Metabolites detected by reverse-phase LC-MS (positive mode) in mouse brown adipocytes before and after norepinephrine

Mouse brown adipocytes, differentiated in culture from an immortalized preadipocyte line, were stimulated with norepinephrine to mimic the cold-induced sympathetic signal that activates lipolysis and thermogenesis. Cells were extracted in cold methanol before stimulation and at times up to a day afterwards, and analysed by reverse-phase liquid chromatography with positive-mode mass spectrometry. Fatty acids enter mitochondria for oxidation as acylcarnitines, which are labelled CAR followed by chain length and number of double bonds.

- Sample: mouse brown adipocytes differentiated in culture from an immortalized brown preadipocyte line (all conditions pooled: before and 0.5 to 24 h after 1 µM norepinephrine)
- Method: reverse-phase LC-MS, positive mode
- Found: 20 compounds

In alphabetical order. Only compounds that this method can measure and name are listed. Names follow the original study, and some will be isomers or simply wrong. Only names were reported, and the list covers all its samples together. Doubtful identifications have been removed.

- 1-Methylnicotinamide
- 5'-Methylthioadenosine
- Betaine
- CAR 12:0
- CAR 16:0
- CAR 18:0
- CAR 18:1
- CAR 2:0
- CAR 3:0
- CAR 4:0
- CAR 5:0
- CAR 5:1
- Carnitine
- Creatine
- FAD
- Glutathione
- Indole-3-acetic acid
- NAD+
- Pantothenic acid
- Riboflavin

Free carnitine and a series of acylcarnitines from acetyl (CAR 2:0) to long-chain palmitoyl, stearoyl and oleoyl forms were detected, consistent with the mitochondrial fatty acid oxidation that fuels thermogenesis. Indole-3-acetic acid is a tryptophan product mainly of microbial origin and probably reflects the serum in the medium.